# 1-Deoxyxylulose 5-phosphate

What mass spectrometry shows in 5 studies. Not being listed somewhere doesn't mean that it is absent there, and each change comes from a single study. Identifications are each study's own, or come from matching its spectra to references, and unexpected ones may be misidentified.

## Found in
- cultured cells (Chlorella)  1 study
- cultured cells (Escherichia coli)  1 study
- cultured cells (Microcystis aeruginosa)  1 study
- leaf (Solanum habrochaites)  1 study
- glandular trichome (Solanum habrochaites)  1 study
- leaf (Solanum lycopersicum)  1 study
- glandular trichome (Solanum lycopersicum)  1 study
- cultured cells (Thalassiosira pseudonana)  1 study